**Grain metabolite differences between two Amaranthus caudatus cultivars, Emerald Tassels and Coral Fountain**

Mature grains of two cultivars of the same grain amaranth species, Amaranthus caudatus, were compared by untargeted liquid chromatography–tandem mass spectrometry. Emerald Tassels is the test cultivar and Coral Fountain the reference. The grain came from commercial seed stock and was profiled directly.

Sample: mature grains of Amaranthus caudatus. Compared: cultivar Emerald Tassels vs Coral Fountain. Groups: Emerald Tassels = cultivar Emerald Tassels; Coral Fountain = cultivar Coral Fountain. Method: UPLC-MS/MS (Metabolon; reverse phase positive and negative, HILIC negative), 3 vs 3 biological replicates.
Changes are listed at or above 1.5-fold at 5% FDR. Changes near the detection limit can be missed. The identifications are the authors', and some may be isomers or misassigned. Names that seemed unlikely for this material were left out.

Of 323 compounds tested, 28 were higher and 18 lower in “Emerald Tassels” than in “Coral Fountain”.

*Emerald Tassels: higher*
Urea: 6.2×, q=9e-05; Hyperoside: 4.9×, q=0.003; MGDG 18:3_18:3 (tentative): 3.2×, q=0.01; N6,N6-Dimethyllysine: 3.1×, q=0.03; N6-Methyllysine: 2.9×, q=0.0003; Ornithine: 2.7×, q=0.0001; Guanine: 2.5×, q=0.0003; N-Acetylglucosamine or N-Acetylgalactosamine: 2.5×, q=0.002; 3-Amino-2-piperidone: 2.5×, q=0.0006; Quinic acid: 2.4×, q=0.0001; MGDG 18:2_18:3 (tentative): 2.2×, q=0.0002; Pipecolic acid: 1.9×, q=0.0002; Citrulline: 1.8×, q=0.01; PA 16:0_18:2 (tentative): 1.8×, q=0.02; Salicylic acid: 1.7×, q=0.001; Dimethylethanolamine: 1.6×, q=0.003; Arginine: 1.6×, q=0.0002; N-Monomethylarginine: 1.6×, q=0.003; Thiamine: 1.6×, q=0.03; DGDG 18:3_18:3: 1.6×, q=0.03; Cytidine: 1.6×, q=0.03; Thymidine: 1.6×, q=0.006; 9,10-DiHOME: 1.6×, q=0.003; Indole-3-carboxaldehyde: 1.6×, q=0.006; Threonic acid: 1.5×, q=0.01; N-Acetylputrescine: 1.5×, q=0.006; Oleoyl ethanolamide: 1.5×, q=0.01; 5'-Methylthioadenosine: 1.5×, q=0.01.

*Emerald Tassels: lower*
Hypotaurine: 2.4×, q=0.0003; Lys-Ala: 2.3×, q=0.0005; PG 18:1_18:1: 2.2×, q=0.007; PG 18:1_18:2 (tentative): 2.1×, q=0.001; Ribitol: 2×, q=0.02; PI 18:2_18:2 (tentative): 2×, q=0.0002; gamma-Glu-Gln: 1.9×, q=0.03; 5-Methyluridine: 1.8×, q=0.001; Glycine: 1.7×, q=0.0005; LPG 18:1 (tentative): 1.7×, q=0.03; PI 18:1_18:2 (tentative): 1.7×, q=0.0009; LPG 18:2 (tentative): 1.7×, q=0.01; Glutamine: 1.6×, q=0.0004; Fructose: 1.6×, q=0.002; Galactonic acid: 1.6×, q=0.01; PI 18:0_18:1 (tentative): 1.6×, q=0.04; Pyroglutamylalanine (tentative): 1.6×, q=0.01; Fructoselysine: 1.5×, q=0.02.

Emerald Tassels grain has more urea, ornithine, citrulline and arginine, which all belong to arginine and urea metabolism, and more methylated lysines. Some phosphatidylglycerols, their lyso forms and several phosphatidylinositols are lower. Both seed lots were bought commercially, so differences in where and how the mother plants were grown may contribute alongside genotype.